Bile acids in jejunal contents of PEDV-challenged neonatal piglets given Limosilactobacillus vaginalis strain 244

Neonatal piglets were dosed orally with live Limosilactobacillus vaginalis strain 244, a porcine gut isolate that reduced PEDV burden in this model. Jejunal contents were then sampled and bile acids measured by targeted LC-MS/MS. The strain carries bile salt hydrolase activity, which cleaves glycine or taurine from conjugated bile acids.

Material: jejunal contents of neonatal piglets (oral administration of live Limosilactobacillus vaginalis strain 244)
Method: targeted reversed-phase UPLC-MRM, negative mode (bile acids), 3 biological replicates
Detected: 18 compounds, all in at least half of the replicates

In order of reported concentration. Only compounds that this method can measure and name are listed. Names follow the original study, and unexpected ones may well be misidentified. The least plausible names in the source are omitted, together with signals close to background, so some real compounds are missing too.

1. Hyodeoxycholic acid
2. Ursodeoxycholic acid
3. Hyocholic acid
4. 7-Ketolithocholic acid
5. Chenodeoxycholic acid
6. 6-Ketolithocholic acid
7. Lithocholic acid
8. Glycoursodeoxycholic acid
9. Glycohyodeoxycholic acid
10. Tauroursodeoxycholic acid
11. Taurohyodeoxycholic acid
12. Deoxycholic acid
13. Glycohyocholic acid
14. Cholic acid
15. Taurochenodeoxycholic acid
16. Glycochenodeoxycholic acid
17. Taurocholic acid
18. Taurolithocholic acid

Hyodeoxycholic and ursodeoxycholic acid lead the profile, followed by hyocholic acid and the oxidized 7- and 6-ketolithocholic acids, all microbially modified or unconjugated species. Conjugated bile acids make up only small fractions.